## Metabolites detected in feces of male BALB/c mice by positive-mode reverse-phase LC-MS

Feces were taken from male BALB/c mice before oral infection with a monophasic variant of Salmonella Typhimurium, a serotype that is often resistant to several antibiotics. The mice were later sorted by whether they developed diarrhea. This list pools both groups and gives the compounds annotated by untargeted reverse-phase LC-MS in positive ion mode. The study's wider interest lies in histidine metabolism, because histidine was proposed to strengthen macrophage defenses against the infection.

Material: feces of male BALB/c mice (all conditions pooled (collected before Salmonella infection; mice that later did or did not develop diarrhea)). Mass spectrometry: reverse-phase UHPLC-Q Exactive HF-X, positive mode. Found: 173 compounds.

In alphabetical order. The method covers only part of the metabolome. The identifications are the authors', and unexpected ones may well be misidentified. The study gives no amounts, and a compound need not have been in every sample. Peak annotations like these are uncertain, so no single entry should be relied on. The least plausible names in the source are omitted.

• 1-Methyladenosine
• 1-Methylnicotinamide
• 2-Aminoadipic acid
• 2-Methylbutyrylcarnitine
• 3'-AMP
• 3-Hydroxy-12-oxocholanoic acid
• 3-Hydroxyisovalerylcarnitine
• 4-Guanidinobutanoic acid
• 5'-Methylthioadenosine
• 5-Aminovaleric acid betaine
• 5-Hydroxyindoleacetic acid
• 5-Methyluridine
• 7-Ketodeoxycholic acid
• Agmatine
• Ala-Leu
• Ala-Met
• Ala-Phe
• Ala-Pro
• Anserine
• Arg-Ile
• Arg-Phe
• Arginine
• Asn-Leu
• Asn-Phe
• Asn-Tyr
• Asp-Ile
• Asp-Leu
• Biotin
• Cadaverine
• CAR 12:0
• CAR 14:0
• CAR 14:1
• CAR 16:0
• CAR 3:0
• CAR 4:0
• Carnitine
• Choline
• Citrulline
• Creatine
• Cyclo(His-Pro)
• Cytosine
• Daidzein
• Deoxyadenosine
• Diaminopimelic acid
• gamma-Glu-Phe
• gamma-Glu-Val
• Gln-Ile
• Gln-Phe
• Gln-Val
• Glu-Gln
• Glu-Ile
• Glu-Leu
• Glu-Trp
• Glu-Tyr
• Glutamine
• Glutarylcarnitine
• Gly-Ile
• Gly-Met
• Gly-Phe
• Gly-Pro
• Gly-Thr
• Gly-Tyr
• Gly-Val
• Glycerophosphocholine
• Glycine
• Guanine
• His-Leu
• His-Phe
• His-Pro
• Histamine
• Histidine
• Hypoxanthine
• Ile-Glu
• Ile-Gly
• Ile-Trp
• Ile-Val
• Imidazolelactic acid
• Imidazolepropionic acid
• Indole-3-acetic acid
• Indole-3-carboxylic acid
• Leu-Ile
• Leu-Leu
• Leu-Phe
• Leu-Pro
• Leu-Trp
• LPC 14:0
• LPC 15:0
• LPC 16:0
• LPC 16:1
• LPC 17:0
• LPC 18:0
• LPC 18:1
• LPC 18:2
• LPC 18:3
• LPC 20:3
• LPC 20:4
• LPC 20:5
• LPC 22:6
• LPE 15:0
• LPE 16:0
• LPE 16:1
• LPE 18:0
• LPE 18:1
• LPE 18:2
• Lys-Gly
• Lys-Ile
• Lys-Phe
• Lys-Pro
• Lysine
• Met-Pro
• Met-Val
• Methionine
• Methionine sulfoxide
• N-Acetylalanine
• N-Acetylarginine
• N-Acetylcadaverine
• N-Acetylneuraminic acid
• N-Methylhistidine
• N1,N12-Diacetylspermine
• N1-Acetylspermidine
• N6-Acetyllysine
• N8-Acetylspermidine
• Nicotinamide
• Nicotinic acid
• Oxindole
• Pantothenic acid
• Phe-Ala
• Phe-Glu
• Phe-Ile
• Phe-Leu
• Phe-Pro
• Phe-Val
• Pipecolic acid
• Pro-Hyp
• Pro-Val
• Proline
• Putrescine
• Pyridoxal
• Pyridoxine
• Riboflavin
• Ser-Glu
• Ser-Ile
• Ser-Leu
• Ser-Phe
• Ser-Pro
• Ser-Val
• Spermidine
• Spermine
• Sphingosine
• Stachydrine
• Stearoyl ethanolamide
• Thr-Ile
• Thr-Phe
• Thr-Pro
• Thymine
• Trigonelline
• Trimethylamine N-oxide
• Trp-Leu
• Tryptophan
• Tyr-Ile
• Tyr-Leu
• Tyr-Pro
• Tyr-Val
• Tyrosine
• Uracil
• Urobilin
• Val-Glu
• Val-Ile
• Val-Leu
• Val-Pro
• Val-Val
• Valine
• Xanthurenic acid

Several classes that are typical of gut contents appear here: polyamines such as putrescine, cadaverine, spermidine and their acetylated forms, short- and long-chain acylcarnitines, and a broad set of lysophosphatidylcholines. Diaminopimelic acid, a building block of bacterial cell walls, and urobilin, a microbial breakdown product of bilirubin, mark the bacterial contribution. Histidine and its relatives histamine, imidazolepropionic acid, imidazolelactic acid and N-methylhistidine were also detected, and the annotation of N-methylhistidine does not specify whether the methyl group is at position 1 or 3.